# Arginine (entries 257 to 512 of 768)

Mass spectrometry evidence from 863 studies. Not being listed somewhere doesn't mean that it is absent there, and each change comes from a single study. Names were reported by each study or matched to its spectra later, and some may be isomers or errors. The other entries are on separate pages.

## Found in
brain organoids (Homo sapiens)	1 study
HCT116 cells (Homo sapiens)	1 study
Huh7 cells (Homo sapiens)	1 study
H1792 cells (Homo sapiens)	1 study
colostrum (Homo sapiens)	1 study
HK-2 cells (Homo sapiens)	1 study
stomach (Homo sapiens)	1 study
diabetic foot ulcer (Homo sapiens with Staphylococcus aureus)	1 study
colon (Homo sapiens)	1 study
THLE-2 cells (Homo sapiens)	1 study
left atrial appendage (Homo sapiens)	1 study
monocytes (Homo sapiens)	1 study
CD14+ monocytes (Homo sapiens)	1 study
thrombus (Homo sapiens)	1 study
adipose tissue (Homo sapiens)	1 study
skin fibroblasts (Homo sapiens)	1 study
tear fluid (Homo sapiens)	1 study
platelets (Homo sapiens)	1 study
A549 cells (Homo sapiens with Alphainfluenzavirus influenzae)	1 study
pluripotent stem cells (Homo sapiens)	1 study
definitive endoderm (Homo sapiens)	1 study
kidney (Homo sapiens)	1 study
vitreous humor (Homo sapiens)	1 study
biliary organoids (Homo sapiens)	1 study
podocytes (Homo sapiens)	1 study
SH-SY5Y cells (Homo sapiens)	1 study
gastric cancer cell lines (Homo sapiens)	1 study
AGS cells (Homo sapiens with Helicobacter pylori)	1 study
AGS cells (Homo sapiens with Helicobacter pylori with Latilactobacillus sakei)	1 study
corneal epithelial cells (Homo sapiens)	1 study
corneal epithelial cells (Homo sapiens with Panax notoginseng)	1 study
A2780/DDP cells (Homo sapiens)	1 study
H1975 cells (Homo sapiens)	1 study
breast (Homo sapiens)	1 study
bronchial epithelial lining fluid (Homo sapiens)	1 study
Ramos cells (Homo sapiens)	1 study
B cells (Homo sapiens)	1 study
B cells (Homo sapiens with Human gammaherpesvirus 4)	1 study
PC-3M cells (Homo sapiens)	1 study
ciPTEC cells (Homo sapiens)	1 study
sweat (Homo sapiens)	1 study
Calu-3 cells (Homo sapiens)	1 study
skin (Homo sapiens)	1 study
HEK293T cells (Homo sapiens)	1 study
patient-derived xenograft tumor (Homo sapiens with Mus musculus)	1 study
breast tumor (Homo sapiens)	1 study
meconium (Homo sapiens)	1 study
leukocytes (Homo sapiens)	1 study
cerebrospinal fluid (Homo sapiens with Trypanosoma brucei)	1 study
blood plasma (Homo sapiens with Trypanosoma brucei)	1 study
U-87 MG cells (Homo sapiens)	1 study
U-373MG cells (Homo sapiens)	1 study
MIA PaCa-2 cells (Homo sapiens)	1 study
oropharynx (Homo sapiens)	1 study
uterine fluid (Homo sapiens)	1 study
SCC13 cells (Homo sapiens)	1 study
semen (Homo sapiens)	1 study
MCF-7 cells (Homo sapiens)	1 study
ciPTEC-14.4 cells (Homo sapiens)	1 study
NCI-H295R cells (Homo sapiens)	1 study
activated T cells (Homo sapiens)	1 study
milk (Homo sapiens)	1 study
glioblastoma xenograft (Homo sapiens with Mus musculus)	1 study
neuroepithelial stem cells (Homo sapiens)	1 study
H9 embryonic stem cells (Homo sapiens)	1 study
Jurkat cells (Homo sapiens)	1 study
MOLT-16 cells (Homo sapiens)	1 study
regulatory T cells (Homo sapiens)	1 study
22Rv1 cells (Homo sapiens)	1 study
OVCAR-8 cells (Homo sapiens)	1 study
786-O cells (Homo sapiens)	1 study
follicular fluid (Homo sapiens)	1 study
pancreas (Homo sapiens)	1 study
Panc 10.05 cells (Homo sapiens)	1 study
grain (Hordeum vulgare)	1 study
ISE6 cells (Ixodes scapularis)	1 study
ISE6 cells (Ixodes scapularis with Anaplasma phagocytophilum)	1 study
ISE6 cells (Ixodes scapularis with Borrelia burgdorferi)	1 study
ISE6 cells (Ixodes scapularis with Rickettsia buchneri)	1 study
leaf (Kandelia obovata)	1 study
fine root (Knautia arvensis)	1 study
cultured cells (Komagataella phaffii)	1 study
cultured cells (Lactiplantibacillus plantarum)	1 study
fermented milk (Lactococcus lactis with Bos taurus)	1 study
whey (Lactococcus lactis with Bos taurus)	1 study
leaf (Lathyrus pratensis)	1 study
fine root (Lathyrus pratensis)	1 study
shoot (Lavandula angustifolia)	1 study
hemolymph plasma (Litopenaeus vannamei with Vibrio parahaemolyticus)	1 study
leaf (Lotus corniculatus)	1 study
fine root (Lotus corniculatus)	1 study
bud (Lycium barbarum)	1 study
forewing (Lycorma delicatula)	1 study
anterior insular cortex (Macaca fascicularis)	1 study
parietal cortex (Macaca fascicularis)	1 study
primary visual cortex (Macaca fascicularis)	1 study
colon (Macaca fascicularis)	1 study
blood plasma (Macaca fascicularis with Plasmodium knowlesi)	1 study
bone marrow plasma (Macaca fascicularis with Plasmodium knowlesi)	1 study
blood plasma (Macaca mulatta with Plasmodium coatneyi)	1 study
bone marrow plasma (Macaca mulatta with Plasmodium knowlesi)	1 study
hepatopancreas (Macrobrachium rosenbergii)	1 study
flower bud (Malus domestica)	1 study
root (Medicago sativa)	1 study
seed (Medicago truncatula)	1 study
leaf (Medicago x varia)	1 study
fine root (Medicago x varia)	1 study
cultured cells (Mesotaenium endlicherianum)	1 study
cultured cells (Micromonas pusilla)	1 study
intestinal contents (Micropterus salmoides)	1 study
acute myeloid leukemia cells (Mus musculus)	1 study
glioblastoma (Mus musculus)	1 study
chondrocytes (Mus musculus)	1 study
duodenal contents (Mus musculus)	1 study
jejunal contents (Mus musculus)	1 study
ileal contents (Mus musculus)	1 study
feces (Mus musculus with Romboutsia ilealis)	1 study
lung (Mus musculus with Aspergillus fumigatus)	1 study
sperm (Mus musculus)	1 study
skin (Mus musculus)	1 study
blood (Mus musculus)	1 study
testis (Mus musculus)	1 study
dorsal skin (Mus musculus)	1 study
feces (Mus musculus with Chlamydia muridarum)	1 study
B16 cells (Mus musculus)	1 study
C2C12 cells (Mus musculus)	1 study
bone marrow-derived dendritic cells (Mus musculus)	1 study
oral squamous cell carcinoma (Mus musculus)	1 study
femur (Mus musculus)	1 study
heart left ventricle (Mus musculus)	1 study
group 2 innate lymphoid cells (Mus musculus)	1 study
eosinophils (Mus musculus)	1 study
feces (Mus musculus with Rhizopus microsporus)	1 study
medial prefrontal cortex (Mus musculus)	1 study
BV-2 cells (Mus musculus)	1 study
frontal lobe (Mus musculus)	1 study
feces (Mus musculus with Limosilactobacillus fermentum)	1 study
4T1 tumor (Mus musculus)	1 study
KPC cells (Mus musculus)	1 study
MSIE cells (Mus musculus)	1 study
feces (Mus musculus with Saccharomyces boulardii)	1 study
MC3T3-E1 cells (Mus musculus)	1 study
intestine (Mus musculus)	1 study
left ventricle (Mus musculus)	1 study
CD4+ T cells (Mus musculus)	1 study
colorectal tumor (Mus musculus)	1 study
subcutaneous adipose tissue (Mus musculus)	1 study
proximal tubular epithelial cells (Mus musculus)	1 study
colonic contents (Mus musculus)	1 study
J2 macrophages (Mus musculus)	1 study
J2 macrophages (Mus musculus with Cowpox virus)	1 study
gut contents (Mus musculus)	1 study
intestinal contents (Mus musculus with Escherichia coli)	1 study
kidney (Mus musculus)	1 study
NIH-3T3 cells (Mus musculus)	1 study
small intestinal content (Mus musculus)	1 study
lens (Mus musculus)	1 study
lens fiber cells (Mus musculus)	1 study
epididymal white adipose tissue (Mus musculus)	1 study
visceral white adipose tissue (Mus musculus)	1 study
forebrain (Mus musculus with Toxoplasma gondii)	1 study
embryonic stem cells (Mus musculus)	1 study
prostate (Mus musculus)	1 study
fetal serum (Mus musculus)	1 study
urine (Mus musculus)	1 study
embryonic fibroblasts (Mus musculus)	1 study
peritoneal macrophages (Mus musculus)	1 study
renal cortex (Mus musculus)	1 study
renal medulla (Mus musculus)	1 study
macrophages (Mus musculus)	1 study
striatum (Mus musculus)	1 study
articular cartilage (Mus musculus)	1 study
bone marrow stromal cells (Mus musculus)	1 study
bone marrow monocytes (Mus musculus)	1 study
cultured cells (Mycobacterium tuberculosis)	1 study
leaf (Nicotiana benthamiana)	1 study
leaf (Nicotiana tabacum)	1 study
cultured cells (Nostoc sp.)	1 study
blood serum (Oreochromis niloticus)	1 study
aortic valve (Oryctolagus cuniculus)	1 study
blood plasma (Oryctolagus cuniculus)	1 study
longissimus dorsi muscle (Oryctolagus cuniculus)	1 study
abdominal aorta (Oryctolagus cuniculus)	1 study
seed (Oryza sativa)	1 study
seedling (Oryza sativa)	1 study
rumen fluid (Ovis aries)	1 study
colonic contents (Ovis aries)	1 study
rumen contents (Ovis aries)	1 study
milk (Ovis aries)	1 study
root (Paeonia lactiflora)	1 study
fruit (Panax ginseng)	1 study
feces (Panthera tigris altaica)	1 study
rhizome (Paris fargesii)	1 study
rhizome (Paris forrestii)	1 study
rhizome (Paris polyphylla)	1 study
rhizome (Paris polyphylla var. yunnanensis)	1 study
cultured cells (Pasteurella multocida)	1 study
hepatopancreas (Penaeus vannamei)	1 study
mycelium (Penicillium italicum)	1 study
root (Peucedanum praeruptorum)	1 study
stem (Peucedanum praeruptorum)	1 study
flower (Peucedanum praeruptorum)	1 study
fruit (Peucedanum praeruptorum)	1 study
leaf (Piper sarmentosum)	1 study
flower (Piper sarmentosum)	1 study
fruit (Piper sarmentosum)	1 study
root (Piper sarmentosum)	1 study
stem (Piper sarmentosum)	1 study
hemolymph (Plagiodera versicolora)	1 study
fine root (Plantago lanceolata)	1 study
fine root (Plantago media)	1 study
leaf (Populus deltoides)	1 study
phloem (Populus deltoides)	1 study
fine root (Prunella vulgaris)	1 study
root (Prunus mume with Prunus persica)	1 study
root (Prunus mume)	1 study
cultured cells (Prymnesium polylepis)	1 study
cultured cells (Pseudomonas aeruginosa)	1 study
fine root (Ranunculus acris)	1 study
colon (Rattus norvegicus)	1 study
esophagus (Rattus norvegicus)	1 study
kidney (Rattus norvegicus)	1 study
myocardium (Rattus norvegicus)	1 study
trigeminal nucleus caudalis (Rattus norvegicus)	1 study
urine (Rattus norvegicus)	1 study
left ventricle (Rattus norvegicus)	1 study
INS-1 cells (Rattus norvegicus)	1 study
hippocampus (Rattus norvegicus)	1 study
CTX TNA2 cells (Rattus norvegicus)	1 study
NRK-49F cells (Rattus norvegicus)	1 study
cultured cells (Ruegeria pomeroyi)	1 study
bark (Salix integra)	1 study
bark (Salix miyabeana)	1 study
bark (Salix × jiangsuensis)	1 study
gill (Scapharca subcrenata)	1 study
shoot (Secale cereale)	1 study
intestine (Seriola dumerili)	1 study
midgut (Sesamia inferens)	1 study
leaf (Solanum lycopersicum)	1 study
tuber (Solanum tuberosum)	1 study
leaf (Solanum tuberosum)	1 study
seed (Sorghum bicolor)	1 study
root (Sorghum bicolor)	1 study
cultured cells (Streptomyces clavuligerus)	1 study
cultured cells (Streptomyces virginiae)	1 study
embryo (Strongylocentrotus purpuratus)	1 study
oocytes (Sus scrofa)	1 study
feces (Sus scrofa)	1 study
Sertoli cells (Sus scrofa)	1 study
cecal content (Sus scrofa)	1 study
cervix (Sus scrofa)	1 study
endometrium (Sus scrofa)	1 study
colon contents (Sus scrofa)	1 study
jejunum (Sus scrofa)	1 study
milk (Sus scrofa)	1 study
cultured cells (Synechococcus sp.)	1 study